**Metabolites in the first leaf of saline-alkali-stressed oat (Avena sativa) cultivar BY14**

The first (oldest) leaf was collected from oat plants of cultivar BY14 52 days after sowing. BY14 is described as tolerant of saline-alkali stress, which was imposed from day 37. Extracts were profiled by widely targeted LC-MS/MS, which measures a predefined panel of compounds by multiple reaction monitoring.

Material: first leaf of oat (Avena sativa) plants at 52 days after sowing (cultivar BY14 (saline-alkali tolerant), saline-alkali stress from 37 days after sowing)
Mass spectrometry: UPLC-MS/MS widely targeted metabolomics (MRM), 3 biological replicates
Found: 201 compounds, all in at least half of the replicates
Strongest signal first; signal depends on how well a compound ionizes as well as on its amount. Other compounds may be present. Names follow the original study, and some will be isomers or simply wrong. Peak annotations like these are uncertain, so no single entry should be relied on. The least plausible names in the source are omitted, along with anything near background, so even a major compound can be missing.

alpha-Linolenic acid (tentative); Stearic acid; Phenylalanine; Malic acid; Citric acid; Glutathione; Galactinol; Isoleucine (tentative); LPC 18:1 (tentative); Proline (tentative); Sucrose (tentative); Adenine (tentative); LPE 18:2 (tentative); Pantothenic acid; Adenosine (tentative); S-Adenosylmethionine; MG 18:3; Guanosine (tentative); LPE 18:3 (tentative); Trp-Pro; Nicotinamide; Phe-Pro; MG 18:3 (tentative); Leu-Ala.
LPE 18:2; Guanine (tentative); Isocitric acid (tentative); IMP; LPE 16:0; Pro-Glu; Xanthosine; Tyr-Pro; FMN; Riboflavin; Glutathione disulfide; Aspartic acid (tentative); Lys-Gly; LPE 18:3; 3-Phosphoglyceric acid; NAD+; Maltotriose; 5'-Methylthioadenosine; Azelaic acid; UDP-glucose; Leu-Asp; Tryptophan; Pro-Leu; Shikimic acid.
Gluconic acid; Pro-Asp; Glycerophosphoglycerol; Raffinose (tentative); Biotin; Phe-Ala; S-Adenosylhomocysteine; AMP (tentative); gamma-Glu-Phe (tentative); Lysine; Leu-Phe; Kestose; Glucose 6-phosphate (tentative); Traumatic acid; Ile-Phe; Glucose 1-phosphate (tentative); Nicotinic acid ribonucleoside; Tyrosine (tentative); Uracil; Citramalic acid; UDP-xylose; Sedoheptulose 7-phosphate; Thr-Pro; Leu-Ile (tentative).
Leu-Leu (tentative); Val-Pro; 5'-O-beta-D-Glucosylpyridoxine; Tyr-Gly (tentative); Methionine; Pro-Pro; Nicotinic acid; LPC 18:3; Fructose 6-phosphate (tentative); Succinic acid (tentative); LPC 16:0; MG 18:2; GMP; Dehydroascorbic acid; Tyr-Leu; Leu-Gly (tentative); Ile-Gly; Val-Leu; Lys-Tyr; Phe-Thr; 2-Isopropylmalic acid; ADP-ribose; cis-Aconitic acid; Phe-Ser.
Inosine (tentative); Val-Phe; Ser-Ile; Lauric acid; ADP (tentative); LPE 18:1 (tentative); Pro-Phe; Sucrose 6-phosphate; Pyroglutamic acid; Pro-Arg; 3-Dehydroshikimic acid; Ala-Pro; Val-Trp; 2-Oxoglutaric acid; Glycine; Glyceric acid; Pyridoxine; 3-Hydroxy-3-methylglutaric acid; Pyridoxal; LPC 18:2 (tentative); Phosphoenolpyruvic acid; Ser-Trp; N-Acetylglutamic acid; 4-Hydroxy-8-sphingenine.
Ala-Phe; Behenic acid; Dehydrophytosphingosine; Shikimate 3-phosphate; gamma-Glu-Ile (tentative); LPG 16:0; Val-Tyr; 9,12,13-TriHOME; Quinic acid; Phosphoglycolic acid; Met-Phe; gamma-Glu-Leu (tentative); Ribulose 5-phosphate; Threonic acid; Ile-Trp; Dihydroxyacetone phosphate; Thr-Trp; UMP; Ornithine; 9,10,13-TriHOME; Uridine; 12-Hydroxyjasmonic acid glucoside; myo-Inositol; Glyceraldehyde 3-phosphate.
Galacturonic acid (tentative); Leu-Thr; Lys-Ala; Galactose (tentative); Glucose (tentative); Fructose (tentative); CDP-choline; Pro-Ala; Fructose 1,6-bisphosphate; NADP+; Lys-Phe; 13-HODE (tentative); 13-HOTrE; UDP-N-acetylglucosamine; Thr-Tyr; 9-HODE; 9-OxoODE (tentative); Phe-Phe; Ser-Lys; MG 16:0; 12,13-DiHOME; Lys-Asp (tentative); Oxaloacetic acid; Thr-Thr.
Thr-Leu; Abscisic acid; 9-HOTrE (tentative); UDP; Leu-Arg; 3'-AMP; Digalactosylglycerol; Thiamine; 3-Methyl-2-oxovaleric acid (tentative); 4'-Phosphopantothenic acid; 1-Aminocyclopropanecarboxylic acid; DGMG 18:3; Val-His; Palmitic acid; Met-Thr; Phosphoserine; ATP; MG 18:0; 9,10-EpOME; Uric acid; Trp-His; Xanthine; UDP-glucuronic acid; Lys-Asn.
Xylose (tentative); Arabinose (tentative); Rhamnose; Jasmonic acid; Thiamine pyrophosphate; Phylloquinone; FA 16:1 (tentative); ADP-glucose; 12-Hydroxyjasmonoyl isoleucine.

Organic acids of the citric acid cycle (malic and citric acid), galactinol, sucrose, glutathione and proline rank near the top, alongside free fatty acids and lysophospholipids. Many short peptides are also detected. Signal in this method depends on how well each compound ionizes, so rank order between different compounds is only a rough guide to amount.